Title: Negative-ion lipid profile of human whole blood collected on volumetric absorptive microsampling tips

Venous blood from fasting healthy adult volunteers was absorbed onto Mitra volumetric absorptive microsampling (VAMS) tips, which take up a fixed 20 µL volume, then dried at room temperature and frozen. Lipids were extracted from the whole tip in one step with a methanol/MTBE mixture and analysed by reversed-phase LC-QTOF mass spectrometry in negative ion mode. Annotation used a targeted database built from a human plasma reference material. Negative mode mainly captures lipid classes that readily form anions, such as free fatty acids, ceramides and phosphatidylinositols.

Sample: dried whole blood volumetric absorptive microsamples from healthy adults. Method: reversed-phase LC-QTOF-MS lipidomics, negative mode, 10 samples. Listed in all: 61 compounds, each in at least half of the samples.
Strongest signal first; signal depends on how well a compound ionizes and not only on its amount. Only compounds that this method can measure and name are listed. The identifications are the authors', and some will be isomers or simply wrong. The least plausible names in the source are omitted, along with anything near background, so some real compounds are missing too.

rank,metabolite,seen in
1,FA 18:1,10/10
2,Cer 18:1;O2/24:1,10/10
3,Cer 18:1;O2/24:0,10/10
4,FA 18:2,10/10
5,Cer 18:1;O2/22:0,10/10
6,FA 20:4,10/10
7,Cer 18:1;O2/16:0,10/10
8,PI 18:0_20:4,10/10
9,Cer 18:1;O2/23:0,10/10
10,Cer 18:0;O2/24:0,10/10
11,Cer 18:1;O2/26:1,10/10
12,Cer 18:1;O2/22:1,10/10
13,FA 16:1,10/10
14,Cer 18:0;O2/24:1,10/10
15,Cer 18:1;O2/20:0,10/10
16,Cer 18:0;O2/22:0,10/10
17,Cer 18:2;O2/23:0,10/10
18,Cer 20:1;O2/24:0,10/10
19,Cer 18:1;O2/18:0,10/10
20,Cer 18:1;O2/25:0,10/10
21,Myristic acid,10/10
22,Cer 18:1;O2/25:1,10/10
23,FA 22:6,10/10
24,FA 18:3,10/10
25,PI 18:0_18:2,10/10
26,FA 20:1,10/10
27,FA 22:1,10/10
28,FA 20:3,10/10
29,Cer 18:0;O2/18:0,10/10
30,FA 17:1,10/10
31,Cer 18:0;O2/23:0,10/10
32,FA 20:2,10/10
33,FA 22:4,10/10
34,PI 18:0_18:1,10/10
35,PI 16:0_18:2,10/10
36,FA 22:5,10/10
37,PI 16:0_20:4,10/10
38,PI 16:1_18:0,10/10
39,Cer 18:1;O2/20:1,10/10
40,PI 18:0_20:3,10/10
41,Cer 18:0;O2/25:0,10/10
42,FA 20:5,10/10
43,Cer 18:1;O2/16:1,10/10
44,FA 24:1,10/10
45,PI 16:0_18:1,10/10
46,FA 14:1,10/10
47,LPI 18:0,10/10
48,Hexacosanoic acid,10/10
49,PI 18:1_20:4,10/10
50,PI 16:0_20:3,10/10
51,PI 18:0_22:6,10/10
52,PI 18:0_22:5,10/10
53,Cer 18:0;O2/16:0,10/10
54,PI 16:0_22:5,10/10
55,FA 16:2,10/10
56,FA 22:2,10/10
57,FA 22:3,10/10
58,PI 16:0_22:6,10/10
59,PI 16:0_16:1,10/10
60,LPI 20:4,10/10
61,LPI 18:2,9/10

Very-long-chain ceramides (Cer 18:1;O2 with 24:1, 24:0 and 22:0 acyl chains) carry most of the ceramide signal, and oleic and linoleic acids lead the free fatty acids. Among phosphatidylinositols the stearoyl-arachidonoyl species PI 18:0_20:4 stands well above the rest. Whole blood combines cells and plasma, and free fatty acid levels in dried samples can partly reflect hydrolysis during drying and storage.